Title: Metabolites in rumen fluid of male Hu lambs (Ovis aries), positive-ion LC-MS

Male Hu lambs served as unsupplemented controls in a 56-day feeding trial. Their rumen fluid was sampled by orogastric tube before morning feeding and profiled by untargeted reversed-phase LC-MS in positive ion mode. The fluid contains feed residues, products of the microbial community and host-derived compounds. Annotations rest on accurate mass and database MS/MS matching without authentic standards.

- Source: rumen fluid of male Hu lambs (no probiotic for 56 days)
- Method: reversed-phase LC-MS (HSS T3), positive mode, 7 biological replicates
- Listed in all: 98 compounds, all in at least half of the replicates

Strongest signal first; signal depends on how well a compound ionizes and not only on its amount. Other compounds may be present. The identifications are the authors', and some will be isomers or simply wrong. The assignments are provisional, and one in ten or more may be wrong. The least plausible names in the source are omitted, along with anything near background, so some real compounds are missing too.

- Pyropheophorbide a
- Isoleucine
- Leu-Pro
- Tryptophan
- 5-Aminopentanoic acid
- Tyrosine
- Hypoxanthine
- LPE 16:0
- Choline
- Glu-Ile
- Linolenic acid
- LPE 18:1
- Tyr-Pro
- Val-Leu
- Phenethylamine
- Val-Pro
- Adenosine
- Guanosine
- Val-Val
- LPC 18:1
- Val-Ile
- Deoxyadenosine
- LPC 18:2
- Lysine
- Thymine
- 5-Hydroxyindoleacetic acid
- Leu-Leu
- Ile-Ile
- Methionine
- Ile-Leu
- N-Acetylcadaverine
- Gly-Leu
- Ala-Pro
- Ile-Gly
- Uracil
- 5-Aminovaleric acid betaine
- N-Acetylputrescine
- Asp-Leu
- Ile-Val
- Imidazolepropionic acid
- LPE 18:2
- Leu-Phe
- Urocanic acid
- Met-Pro
- Tyramine
- Ile-Glu
- Dihydrouracil
- Indole-3-acetic acid
- Glu-Val
- Thr-Pro
- Ser-Leu
- Gln-Ile
- Thr-Leu
- Cadaverine
- Elaidic acid
- Ala-Ile
- Glu-Leu
- Tyr-Leu
- Gly-Val
- GABA
- Histidine
- Lumichrome
- Ile-Phe
- 7-Methylguanine
- Cytosine
- Pyroglutamic acid
- Thiamine
- Dihydrothymine
- Isovalerylglycine
- Putrescine
- Lys-Val
- Histamine
- Gly-Phe
- LPE 18:0
- Trp-Val
- Asn-Leu
- Arg-Leu
- CAR 3:0
- Leu-Thr
- Ile-Trp
- Glu-Trp
- Ornithine
- Enterolactone
- Leu-Lys
- Biotin
- Gln-Pro
- CAR 4:0
- Ala-Glu
- Indole-3-propionic acid
- Ile-Thr
- Ala-Phe
- Trp-Leu
- Carnitine
- Lys-Pro
- Hippuric acid
- Daidzein
- Xylobiose
- Glycitein

Pyropheophorbide a, a chlorophyll breakdown product that derives from ingested forage, is the most intense feature. Free isoleucine, tryptophan and tyrosine are prominent, along with many short peptides such as Leu-Pro and Val-Leu, consistent with ongoing microbial proteolysis. Amines formed by microbial decarboxylation (phenethylamine, cadaverine, putrescine, tyramine) are also detected.